**TG 56:1**

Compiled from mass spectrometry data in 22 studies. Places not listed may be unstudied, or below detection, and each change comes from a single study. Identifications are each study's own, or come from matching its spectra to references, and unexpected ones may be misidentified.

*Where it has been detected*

- blood plasma (Homo sapiens): 4 studies
- cultured cells (Mycolicibacterium smegmatis): 2 studies
- whole body (Anopheles coluzzii with Plasmodium falciparum): 1 study
- adult (Caenorhabditis elegans): 1 study
- seed (Chenopodium album): 1 study
- seed (Chenopodium formosanum): 1 study
- seed (Chenopodium quinoa): 1 study
- Huh7 cells (Homo sapiens): 1 study
- skeletal muscle (Homo sapiens): 1 study
- heart left ventricle (Homo sapiens): 1 study
- breast cancer cell lines (Homo sapiens): 1 study
- urine (Homo sapiens): 1 study
- breast milk (Homo sapiens): 1 study
- esophageal squamous cell carcinoma cells (Homo sapiens): 1 study
- blood serum (Homo sapiens): 1 study
- OVCAR-8 cells (Homo sapiens): 1 study
- monocyte-derived macrophages (Homo sapiens with Mycobacterium tuberculosis): 1 study
- brown adipose tissue (Mus musculus): 1 study
- ovary (Mytilus edulis): 1 study
- testis (Mytilus edulis): 1 study
- ocean water column (microbial community): 1 study

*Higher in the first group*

- human OVCAR-8 ovarian carcinoma cells; MMD re-expression vs empty vector, both in MMD knockout: 2-fold (n=3)

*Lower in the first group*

- human OVCAR-8 ovarian carcinoma cells; MMD knockout (empty vector) vs non-targeting control: 3.4-fold (n=3)

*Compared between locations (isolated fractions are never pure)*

- Mytilus edulis; ovary vs testis: 2.2-fold higher (n=43)